Title: Metabolite differences between transverse and ascending colon compartments of a human fecal SHIME fermenter (positive-mode LC-MS)

A human fecal community was grown in a SHIME in vitro gut model, in which feed with polysaccharides, yeast extract, peptone, mucin, pancreatic juice and ox bile passes in series through colon-simulating vessels. The ascending colon vessel comes first and runs at pH 5.6-5.9. The transverse colon vessel receives its output and runs at pH 6.15-6.4. Cell-free supernatants from both vessels, sampled over 22 days, were compared by untargeted reversed-phase LC-MS in positive ion mode.

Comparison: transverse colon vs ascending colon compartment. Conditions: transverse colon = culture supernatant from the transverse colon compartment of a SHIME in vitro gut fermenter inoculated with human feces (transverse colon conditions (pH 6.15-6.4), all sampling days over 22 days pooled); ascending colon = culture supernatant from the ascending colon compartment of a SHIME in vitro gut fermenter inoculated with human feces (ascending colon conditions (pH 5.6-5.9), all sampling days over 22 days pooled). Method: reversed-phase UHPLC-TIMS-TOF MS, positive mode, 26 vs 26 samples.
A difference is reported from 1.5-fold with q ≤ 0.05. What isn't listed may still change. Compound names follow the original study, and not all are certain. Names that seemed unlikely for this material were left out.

Of 18 compounds compared, 2 were higher and 9 lower in “transverse colon” than in “ascending colon”.

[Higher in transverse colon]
{"Metabolite": "12-Ketolithocholic acid", "Fold": "9.3x", "q": "7e-05"}
{"Metabolite": "N-Acetylcadaverine", "Fold": "4.5x", "q": "2e-12"}

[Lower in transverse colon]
{"Name": "Arginine", "Fold": "180x", "q": "2e-19"}
{"Name": "Choline", "Fold": "76x", "q": "9e-24"}
{"Name": "Pyroglutamic acid", "Fold": "20x", "q": "7e-18"}
{"Name": "Glycerophosphocholine", "Fold": "13x", "q": 0.004}
{"Name": "Riboflavin", "Fold": "10x", "q": "3e-21"}
{"Name": "Leucine", "Fold": "5.7x", "q": 0.0002}
{"Name": "LPC 18:0", "Fold": "3.8x", "q": "2e-09"}
{"Name": "LPC 16:0", "Fold": "1.8x", "q": 0.001}
{"Name": "Indolelactic acid", "Fold": "1.6x", "q": 0.0005}

Arginine, choline, pyroglutamic acid, glycerophosphocholine, riboflavin and leucine are lower in the transverse colon, consistent with bacteria consuming feed components as material moves downstream. A keto bile acid annotated as 12-ketolithocholic acid and N-acetylcadaverine are higher. The two vessels differ in pH, volume and position in the flow, not in a single factor, and sampling included the early adaptation days. The replicates are repeated samplings over time from two fermenter units inoculated with feces from a single donor, not independent individuals.